== Metabolites of Arabidopsis thaliana Col-0 rosette leaves 12 h after Pseudomonas syringae pv. maculicola infection (LC-MS, negative mode) ==

Wild-type Col-0 Arabidopsis plants, four weeks old, were infected with the virulent bacterial pathogen Pseudomonas syringae pv. maculicola ES4326, and rosette leaves were collected 12 hours later. This bacterium triggers salicylic acid- and jasmonate-linked defence responses in Arabidopsis. Metabolites were extracted in methanol–water and profiled by untargeted reverse-phase LC-MS in negative ion mode, with names assigned by library matching.

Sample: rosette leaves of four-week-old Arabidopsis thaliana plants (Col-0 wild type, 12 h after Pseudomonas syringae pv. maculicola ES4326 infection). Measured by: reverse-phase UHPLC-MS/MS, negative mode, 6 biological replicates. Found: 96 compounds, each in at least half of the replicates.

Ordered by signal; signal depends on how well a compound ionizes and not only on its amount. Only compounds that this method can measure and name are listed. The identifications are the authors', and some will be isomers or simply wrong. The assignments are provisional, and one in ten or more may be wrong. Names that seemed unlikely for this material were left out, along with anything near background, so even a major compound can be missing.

9-OxoOTrE; FA 18:2;O3; Dihydroxybenzoic acid pentoside; Uridine; Kaempferitrin; 4-Hydroxybenzoic acid glucoside; SQDG 16:0_18:3; Malic acid; FA 18:1;O3; UDP-galactose; PG 16:1_18:3; 4-Methoxyglucobrassicin; Arginine; SQDG 18:3_18:3; Pheophorbide A; Guanosine; Glutamine; Asparagine; Salicylic acid; Sinapoyl malate; 12-Hydroxyjasmonic acid glucoside; dinor-OPDA; 2-Hydroxypalmitic acid; Fumaric acid; GMP.
Succinic acid; Sulfo jasmonate; LPE 16:0; 9-HODE; Adenine; PE 18:2_18:3; PE 36:4; Inosine; Dehydroascorbic acid; Serine; Glycerophosphoinositol; Sinapoyl hexoside; Aspartic acid; LPC 16:0; Pantothenic acid; UMP; 9,10-DiHOME; Azelaic acid; Riboflavin; N-Acetylglutamic acid; Citric acid; LPE 18:2; Ser-Leu; Traumatic acid; S-Adenosylhomocysteine.
Glucoraphanin; Tryptophan; Val-Ile; Allantoic acid; Caffeic acid; DGMG 18:3; PI 34:2; Glyceric acid; Glutamic acid; Threonic acid; Thr-Ile; Ala-Leu; Phenylalanine; Tyrosine; 2-Oxoglutaric acid; Gly-Ile; UDP-xylose; UDP-rhamnose; Glucobrassicin; Thr-Phe; Glucose; Histidine; LPC 18:2; Ser-Phe; Ferulic acid.
Phe-Glu; 8-Methylsulfinyloctyl glucosinolate; Pro-Tyr; LPE 18:3; Tyr-Leu; Gly-Phe; Tyr-Pro; Xylulose 5-phosphate; Tyr-Glu; Xanthosine; Glucoalyssin; Tyr-Val; 3-Methyl-2-oxovaleric acid; Phe-Thr; Guanine; Ribose; Xanthine; Phe-Asn; Phe-Ile; GDP-mannose; Orotic acid.

The oxidized linolenic acid derivative 9-OxoOTrE heads the list, ahead of other oxygenated C18 fatty acids. Defence-related compounds are represented by salicylic acid, the jasmonate precursor dinor-OPDA and sulfated 12-hydroxyjasmonate, alongside leaf staples such as chloroplast sulfolipids, malate and glucosinolates.